Title: Small molecules detected in cultured Dunaliella green algal cells by GC-MS

Dunaliella is a genus of wall-less unicellular green algae known for tolerating high salinity, which it achieves largely by accumulating glycerol as an internal osmolyte. Cells from mid-exponential cultures were pelleted, freeze-dried and extracted with methanol, then analysed by GC-MS after trimethylsilyl derivatization. The data describe compounds phytoplankton may release to the bacteria around them.

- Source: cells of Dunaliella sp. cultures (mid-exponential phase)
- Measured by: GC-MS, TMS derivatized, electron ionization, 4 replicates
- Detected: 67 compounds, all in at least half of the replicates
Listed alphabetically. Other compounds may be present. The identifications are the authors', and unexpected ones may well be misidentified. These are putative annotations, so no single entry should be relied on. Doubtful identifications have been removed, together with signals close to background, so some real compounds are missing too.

2-Keto-gluconic acid; Adenosine; Alanine: seen in 3 of 4; Arabinose; Arabitol; Arachidic acid; Aspartic acid; beta-Alanine; Capric acid; Digalactosylglycerol; Erythritol; Erythronic acid; Ethanolamine; FA 16:1; Fructose.
Fucose; Fumaric acid; Galactitol; Galactonic acid; Galactose; Galactosylglycerol; Gluconolactone; Glutamic acid; Glutaric acid; Glyceric acid; Glycerol; Glycine; Glycolic acid; Gulonic acid; Heptadecanoic acid.
Heptanoic acid; Inositol; Isoleucine; Lactic acid; Leucine; Linoleic acid; Lysine; Malic acid; Mannitol; Mannose; MG 16:0; Myristic acid; Nicotinamide; Nicotinic acid; Nonanoic acid.
Palmitic acid; Pentadecanoic acid; Phenylalanine; Phytol; Pipecolic acid; Proline; Putrescine; Ribonic acid; Ribose; Serine; Spermidine; Stearic acid; Succinic acid; Sucrose; Threitol.
Threonic acid; Threonine; Tocopherol; Tyrosine; Urea; Valine; Xylitol.

Glycerol was detected, consistent with its known role as the main compatible solute of this genus. The polyamines putrescine and spermidine, sucrose, and a range of sugar alcohols including erythritol, threitol, mannitol and xylitol also appear. Names are putative spectral-library matches.